# Small molecules in articular cartilage of young male mice, negative-ion LC-MS

Articular cartilage was collected from the knee joints of 2-month-old wild-type male mice and extracted in cold methanol for untargeted reverse-phase LC-MS in negative ion mode. Chondrocytes live in an avascular, low-oxygen matrix and rely heavily on glycolysis. These young animals served as the baseline in a study of age-related metabolic change in cartilage.

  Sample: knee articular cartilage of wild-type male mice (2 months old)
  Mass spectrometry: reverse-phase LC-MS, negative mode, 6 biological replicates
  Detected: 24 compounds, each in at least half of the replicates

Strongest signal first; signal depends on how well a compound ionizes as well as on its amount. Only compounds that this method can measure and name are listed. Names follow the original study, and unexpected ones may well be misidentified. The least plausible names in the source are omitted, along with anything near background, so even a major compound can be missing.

  Lactic acid
  LPE P-16:0
  LPE 16:0
  LPE 18:1
  Glutamine
  LPE 20:4
  13-HODE
  LPE 22:6
  N-Acetylgalactosamine 4-sulfate
  Ascorbic acid
  Azelaic acid
  LPC 18:2
  Docosahexaenoic acid
  LPC 14:0
  Tyrosine
  N-Acetylalanine
  Phenylalanine
  FA 20:4
  p-Cresol sulfate
  Suberic acid
  LPE 22:5
  Hexanoylglycine
  Indoxyl sulfate
  Phenol sulfate

Lactic acid dominates the list, as expected for a tissue whose cells depend on glycolysis. N-Acetylgalactosamine 4-sulfate is a building block of chondroitin sulfate, the main glycosaminoglycan of cartilage matrix. Sulfate conjugates of gut-microbial products, such as p-cresol sulfate, indoxyl sulfate and phenol sulfate, reach tissues from the circulation.